N-Acetylkynurenine

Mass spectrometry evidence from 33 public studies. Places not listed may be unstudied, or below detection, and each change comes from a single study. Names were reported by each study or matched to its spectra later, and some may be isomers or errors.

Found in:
- blood plasma (Homo sapiens) | 9 studies
- blood serum (Mus musculus) | 7 studies
- blood serum (Homo sapiens) | 5 studies
- urine (Homo sapiens) | 3 studies
- blood plasma (Mus musculus) | 2 studies
- blood plasma (Canis lupus familiaris) | 1 study
- feces (Felis catus) | 1 study
- feces (Homo sapiens) | 1 study
- patient-derived xenograft tumor (Homo sapiens with Mus musculus) | 1 study
- placenta (Mus musculus) | 1 study
- fetal serum (Mus musculus) | 1 study
- brain (Mus musculus) | 1 study
- blood serum (Rattus norvegicus) | 1 study
- blood serum (Sus scrofa) | 1 study

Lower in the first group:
- estrogen-only hormone therapy vs no hormone use [serum of postmenopausal women]: 1.6× (n=332)
- second vs first sampling time point (about 3 weeks later) [flash-frozen stool of human infants admitted to neonatal intensive care]: 5.6× (n=16)